# Triacylglycerol species in blood plasma of wild-type C57BL/6J mice on chow

Blood plasma was taken by cardiac bleed from male C57BL/6J mice kept on a regular, carbohydrate-rich chow diet and killed at 4 months of age. Lipid extracts were infused directly into an Orbitrap mass spectrometer, so each triacylglycerol is reported only by its sum composition: total acyl carbons and total double bonds across its three fatty acids.

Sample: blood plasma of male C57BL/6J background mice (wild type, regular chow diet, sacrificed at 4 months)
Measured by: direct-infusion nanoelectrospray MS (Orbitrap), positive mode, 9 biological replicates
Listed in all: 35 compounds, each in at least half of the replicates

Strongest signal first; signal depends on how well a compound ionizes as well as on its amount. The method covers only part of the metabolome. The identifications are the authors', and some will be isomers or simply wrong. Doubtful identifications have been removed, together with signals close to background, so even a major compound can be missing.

TG 52:3; TG 52:4; TG 52:2; TG 56:8; TG 50:2; TG 54:4; TG 56:7; TG 54:5; TG 50:3; TG 54:6; TG 52:5; TG 54:3; TG 54:7; TG 58:9; TG 58:8; TG 56:9; TG 58:10; TG 50:1; TG 50:4; TG 60:12; TG 52:6; TG 56:6; TG 48:2.
TG 56:5; TG 56:4; TG 58:11; TG 54:8; TG 48:1; TG 56:3; TG 54:2; TG 51:3; TG 60:11; TG 48:3; TG 58:7; TG 48:4.

TG 52:3, 52:4 and 52:2, combinations expected from palmitate, oleate and linoleate, rank highest and together make up nearly half of the signal. Larger, highly unsaturated species such as TG 56:8, 58:9 and 60:12 are also detected and probably carry long-chain polyunsaturated fatty acids.